## Small metabolites and peptides in venom of the Okinawan pitviper Ovophis okinavensis

Ovophis okinavensis is a pitviper (Crotalinae) from the Ryukyu Islands. Its venom was deproteinated by ultrafiltration and the filtrate profiled by HILIC LC-MS. Pitviper venoms typically hold large amounts of citrate, which inhibits calcium-dependent metalloproteases and phospholipases during storage. They also hold short proline-rich peptides, such as bradykinin-potentiating peptides, which lower blood pressure.

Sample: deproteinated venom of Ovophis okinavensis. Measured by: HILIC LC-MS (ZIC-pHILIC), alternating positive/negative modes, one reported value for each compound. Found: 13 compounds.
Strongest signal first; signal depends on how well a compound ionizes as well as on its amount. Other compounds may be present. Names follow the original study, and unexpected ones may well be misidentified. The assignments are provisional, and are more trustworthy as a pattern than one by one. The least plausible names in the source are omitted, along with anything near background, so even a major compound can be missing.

• Citric acid
• Trp-Pro-Pro-Gly-Pro-Pro-Ile-Pro-Pro
• Val-Pro-Pro-Gly-Pro-Pro-Gly-Pro-Pro-Pro
• Pro-Pro
• 2-Oxoarginine
• Pyroglutamylglutamine
• Creatine
• Cytidine
• pGlu-Glu
• Choline
• Imidazoleacetic acid
• Pyroglutamylhistidine
• Proline

Citric acid has the strongest signal, followed by two proline-rich oligopeptides with repeated Pro-Pro motifs. These are typical of the bradykinin-potentiating peptide family. Pyroglutamyl dipeptides such as pGlu-Gln, pGlu-Glu and pGlu-His are also present; N-terminal pyroglutamate is a common feature of short venom peptides.